**Metabolites in human IOBA-NHC conjunctival epithelial cells after 24 h at 380 versus 280 mOsm (negative-ion LC-MS)**

IOBA-NHC is a spontaneously immortalized line of normal human conjunctival epithelial cells, used here to model the salty tear film of dry eye disease. Cells were moved to serum-free keratinocyte medium and held for 24 hours in unadjusted medium or in medium raised to about 380 mOsm/l with sodium chloride. Methanol extracts were profiled by reversed-phase LC-MS in negative-ion mode, and only a small set of confirmed metabolites is compared.

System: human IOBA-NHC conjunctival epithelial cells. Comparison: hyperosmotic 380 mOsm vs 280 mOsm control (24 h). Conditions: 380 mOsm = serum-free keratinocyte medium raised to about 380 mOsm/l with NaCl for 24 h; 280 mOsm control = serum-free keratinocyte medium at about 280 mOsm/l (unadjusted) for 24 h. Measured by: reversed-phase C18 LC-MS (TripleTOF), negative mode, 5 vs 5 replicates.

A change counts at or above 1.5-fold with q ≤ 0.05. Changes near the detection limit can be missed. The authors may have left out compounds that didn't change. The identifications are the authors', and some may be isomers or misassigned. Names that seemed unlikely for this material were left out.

Of 8 compounds compared, 5 were higher and none lower in “380 mOsm” than in “280 mOsm control”.

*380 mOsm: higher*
Glutamine [2.2×, 5/5 agree]
Methionine [1.9×, 5/5 agree]
N-Acetylglutamine [1.8×, 5/5 agree]
Tyrosine [1.8×, 5/5 agree]
Glutamic acid [1.7×, 5/5 agree]

Every compound that changed went up, and most are amino acids or close derivatives: glutamine, glutamic acid, N-acetylglutamine, methionine and tyrosine. Cells take up and keep free amino acids as organic osmolytes to balance a hypertonic medium, so this shift fits a response to the higher osmolarity. The comparison covers only a handful of identified compounds, not the whole metabolome.